Leu-Lys

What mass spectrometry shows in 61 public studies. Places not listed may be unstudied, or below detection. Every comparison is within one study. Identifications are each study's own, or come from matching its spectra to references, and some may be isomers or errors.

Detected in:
  feces (Mus musculus)	15 studies
  feces (Homo sapiens)	5 studies
  colon contents (Mus musculus)	4 studies
  cecal contents (Mus musculus)	3 studies
  intestinal contents (Larimichthys crocea)	2 studies
  cecal contents (Rattus norvegicus)	2 studies
  feces (Rattus norvegicus)	2 studies
  cultured cells (Alexandrium pacificum)	1 study
  hindgut (Apis mellifera)	1 study
  abdomen (Apis mellifera)	1 study
  fruiting body (Auricularia heimuer)	1 study
  cultured cells (Bacillus siamensis)	1 study
  jejunal contents (Bos taurus)	1 study
  intestinal contents (Cyprinus carpio)	1 study
  liver (Eleutheronema tetradactylum)	1 study
  intestine (Eleutheronema tetradactylum)	1 study
  jejunal contents (Gallus gallus)	1 study
  leaf (Glycine max)	1 study
  root (Glycine max)	1 study
  seed (Glycine max)	1 study
  stem (Glycine max)	1 study
  diabetic foot ulcer (Homo sapiens with Staphylococcus aureus)	1 study
  colon (Homo sapiens)	1 study
  left atrial appendage (Homo sapiens)	1 study
  cultured cells (Komagataella phaffii)	1 study
  feces (Mus musculus with Rhizopus microsporus)	1 study
  feces (Mus musculus with Limosilactobacillus fermentum)	1 study
  feces (Mus musculus with Saccharomyces boulardii)	1 study
  liver (Mus musculus)	1 study
  intestinal contents (Mus musculus)	1 study
  intestinal contents (Mus musculus with Escherichia coli)	1 study
  stomach (Mus musculus)	1 study
  NIH-3T3 cells (Mus musculus)	1 study
  cerebral cortex (Mus musculus)	1 study
  rumen fluid (Ovis aries)	1 study
  gill (Penaeus vannamei)	1 study
  cultured cells (Pseudomonas aeruginosa)	1 study
  feces (Rhinolophus ferrumequinum)	1 study
  intestine (Seriola dumerili)	1 study
  cultured cells (Staphylococcus aureus)	1 study

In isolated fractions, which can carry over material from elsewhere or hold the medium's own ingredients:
  cultured cells, culture medium (Akkermansia muciniphila)	1 study
  cultured cells, culture medium (Bacillus sp. HC-1)	1 study
  cultured cells, culture medium (Gordonia sp. HAEJ-1)	1 study
  cultured cells, culture medium (Leucobacter sp. HA-1 with Bacillus sp. HC-1)	1 study
  cultured cells, culture medium (Leucobacter sp. HA-1 with Gordonia sp. HAEJ-1)	1 study
  cultured cells, culture medium (Rhizopus microsporus)	1 study
  cultured cells, culture medium (Streptomyces sp. HU2014)	1 study

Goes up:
  cecal contents of C57 mice; DSS-induced colitis vs healthy control: 1.8× (n=8)
  feces of mice; DSS-induced colitis vs healthy: 1.8× (n=9)

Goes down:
  cecal contents of mice; intestinal Muc2 knockout vs wild type, both with cerulein-induced acute pancreatitis: 2.8× (n=5)
  caecal contents of male rats; chronic restraint stress vs no stress: 4× (n=6)